CAR 22:2

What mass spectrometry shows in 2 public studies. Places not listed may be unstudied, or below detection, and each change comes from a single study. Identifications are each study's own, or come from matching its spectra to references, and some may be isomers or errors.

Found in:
• skeletal muscle (Mus musculus); 1 study
• visceral white adipose tissue (Mus musculus); 1 study
• heart (Sus scrofa); 1 study